**Phosphocholine (entries 1 to 169 of 338)**

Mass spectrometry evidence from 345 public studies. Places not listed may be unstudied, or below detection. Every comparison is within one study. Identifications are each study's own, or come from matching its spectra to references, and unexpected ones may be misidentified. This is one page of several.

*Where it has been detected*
liver (Mus musculus): 18 studies
blood plasma (Homo sapiens): 16 studies
blood serum (Mus musculus): 15 studies
feces (Mus musculus): 14 studies
blood serum (Homo sapiens): 9 studies
brain (Mus musculus): 9 studies
feces (Homo sapiens): 6 studies
blood (Homo sapiens): 4 studies
urine (Homo sapiens): 4 studies
heart (Mus musculus): 4 studies
colon (Mus musculus): 4 studies
blood plasma (Mus musculus): 4 studies
leaf (Arabidopsis thaliana): 3 studies
head (Drosophila melanogaster): 3 studies
cecal contents (Gallus gallus): 3 studies
MDA-MB-231 cells (Homo sapiens): 3 studies
hippocampus (Mus musculus): 3 studies
cecal contents (Mus musculus): 3 studies
gastrocnemius muscle (Mus musculus): 3 studies
bone marrow-derived macrophages (Mus musculus): 3 studies
milk (Bos taurus): 2 studies
intestinal contents (Cyprinus carpio): 2 studies
liver (Eleutheronema tetradactylum): 2 studies
blood serum (Gallus gallus): 2 studies
root (Glycine max): 2 studies
saliva (Homo sapiens): 2 studies
U2OS cells (Homo sapiens): 2 studies
breast milk (Homo sapiens): 2 studies
intestinal contents (Larimichthys crocea): 2 studies
testis (Mus musculus): 2 studies
tumor-associated macrophages (Mus musculus): 2 studies
kidney (Mus musculus): 2 studies
cerebral cortex (Mus musculus): 2 studies
quadriceps muscle (Mus musculus): 2 studies
grain (Oryza sativa): 2 studies
esophagus (Rattus norvegicus): 2 studies
liver (Rattus norvegicus): 2 studies
blood serum (Rattus norvegicus): 2 studies
blood serum (Sus scrofa): 2 studies
larva (Thitarodes xiaojinensis with Ophiocordyceps sinensis): 2 studies
bloodstream form (Trypanosoma brucei): 2 studies
salivary gland (Aedes aegypti): 1 study
skin (Ahaetulla prasina): 1 study
leaf (Amaranthus caudatus): 1 study
seed (Amaranthus caudatus): 1 study
leaf (Amaranthus cruentus): 1 study
seed (Amaranthus cruentus): 1 study
leaf (Amaranthus hypochondriacus): 1 study
seed (Amaranthus hypochondriacus): 1 study
jejunal contents (Anas platyrhynchos): 1 study
embryo (Anopheles gambiae): 1 study
brain (Apis mellifera): 1 study
hindgut (Apis mellifera): 1 study
liver (Aquarana catesbeiana): 1 study
leaf (Arabidopsis lyrata): 1 study
leaf (Arabidopsis thaliana with Botrytis cinerea): 1 study
leaf (Arabidopsis thaliana with Pseudomonas syringae): 1 study
fruiting body (Auricularia heimuer): 1 study
taproot (Beta vulgaris): 1 study
brain (Bombus terrestris): 1 study
hemolymph (Bombus terrestris): 1 study
lung (Bos grunniens): 1 study
liver (Bos grunniens): 1 study
jejunum (Bos grunniens): 1 study
jejunum (Bos grunniens with Escherichia coli): 1 study
jejunum (Bos grunniens with Escherichia coli with Pediococcus pentosaceus): 1 study
rumen fluid (Bos taurus): 1 study
liver (Bos taurus): 1 study
rumen epithelium (Bos taurus): 1 study
blood serum (Bos taurus): 1 study
jejunal contents (Bos taurus): 1 study
colostrum (Bos taurus): 1 study
root (Brassica rapa): 1 study
whole organism (Caenorhabditis elegans): 1 study
leaf (Camellia sinensis): 1 study
inflorescence (Cannabis sativa): 1 study
skeletal muscle (Capra hircus): 1 study
rumen fluid (Capra hircus): 1 study
ovary (Capra hircus): 1 study
shoot apical meristem (Carica papaya): 1 study
antler tip mesenchyme (Cervus nippon): 1 study
seed (Chenopodium quinoa): 1 study
fruit pith (Citrus reticulata): 1 study
pistil (Clematis): 1 study
CHO cells (Cricetulus griseus): 1 study
root (Cucurbita pepo): 1 study
hindgut (Cyprinus carpio): 1 study
hindgut (Cyprinus carpio with Aeromonas hydrophila): 1 study
xylem (Dalbergia odorifera): 1 study
larva (Danio rerio): 1 study
whole body (Drosophila melanogaster): 1 study
bract (Ephedra monosperma): 1 study
stem (Ephedra monosperma): 1 study
epidermis (Epinephelus fuscoguttatus x Epinephelus lanceolatus): 1 study
floral nectar (Eriobotrya japonica): 1 study
honey (Eriobotrya japonica): 1 study
feces (Felis catus): 1 study
root (Fragaria x ananassa): 1 study
fruit (Fragaria x ananassa): 1 study
lung (Gallus gallus): 1 study
lung (Gallus gallus with Avian orthoavulavirus 1): 1 study
feces (Gallus gallus): 1 study
liver (Gallus gallus): 1 study
choanosome (Geodia barretti): 1 study
leaf (Ginkgo biloba): 1 study
hypocotyl (Glycine max with Rhizoctonia solani): 1 study
HEK293 cells (Homo sapiens): 1 study
nasal cavity (Homo sapiens): 1 study
semen (Homo sapiens): 1 study
HONE-1 cells (Homo sapiens): 1 study
T47D cells (Homo sapiens): 1 study
MT-4 cells (Homo sapiens): 1 study
HAP1 cells (Homo sapiens): 1 study
carotid atherosclerotic plaque (Homo sapiens): 1 study
HepG2 cells (Homo sapiens): 1 study
NCI-H28 cells (Homo sapiens): 1 study
nasal lavage fluid (Homo sapiens): 1 study
vagina (Homo sapiens): 1 study
HCT116 cells (Homo sapiens): 1 study
H1792 cells (Homo sapiens): 1 study
colostrum (Homo sapiens): 1 study
dried blood spot (Homo sapiens): 1 study
stomach (Homo sapiens): 1 study
diabetic foot ulcer (Homo sapiens with Staphylococcus aureus): 1 study
HEK293T cells (Homo sapiens): 1 study
left atrial appendage (Homo sapiens): 1 study
monocytes (Homo sapiens): 1 study
synovial fluid (Homo sapiens): 1 study
thrombus (Homo sapiens): 1 study
skin fibroblasts (Homo sapiens): 1 study
tear fluid (Homo sapiens): 1 study
glioma cells (Homo sapiens): 1 study
pluripotent stem cells (Homo sapiens): 1 study
definitive endoderm (Homo sapiens): 1 study
kidney (Homo sapiens): 1 study
Hep3B cells (Homo sapiens): 1 study
podocytes (Homo sapiens): 1 study
gastric cancer cell lines (Homo sapiens): 1 study
A2780/DDP cells (Homo sapiens): 1 study
bronchial epithelial lining fluid (Homo sapiens): 1 study
sputum (Homo sapiens): 1 study
Ramos cells (Homo sapiens): 1 study
B cells (Homo sapiens): 1 study
B cells (Homo sapiens with Human gammaherpesvirus 4): 1 study
PC-3M cells (Homo sapiens): 1 study
skin (Homo sapiens): 1 study
patient-derived xenograft tumor (Homo sapiens with Mus musculus): 1 study
breast tumor (Homo sapiens): 1 study
meconium (Homo sapiens): 1 study
leukocytes (Homo sapiens): 1 study
SCC13 cells (Homo sapiens): 1 study
MCF-7 cells (Homo sapiens): 1 study
activated T cells (Homo sapiens): 1 study
glioblastoma xenograft (Homo sapiens with Mus musculus): 1 study
nasal mucus (Homo sapiens): 1 study
ascending aorta (Homo sapiens): 1 study
OVCAR-8 cells (Homo sapiens): 1 study
786-O cells (Homo sapiens): 1 study
THP-1 cells (Homo sapiens): 1 study
pancreas (Homo sapiens): 1 study
Panc 10.05 cells (Homo sapiens): 1 study
ISE6 cells (Ixodes scapularis): 1 study
ISE6 cells (Ixodes scapularis with Anaplasma phagocytophilum): 1 study
ISE6 cells (Ixodes scapularis with Borrelia burgdorferi): 1 study
ISE6 cells (Ixodes scapularis with Rickettsia buchneri): 1 study
cultured cells (Komagataella phaffii): 1 study
shoot (Lavandula angustifolia): 1 study
anterior insular cortex (Macaca fascicularis): 1 study
parietal cortex (Macaca fascicularis): 1 study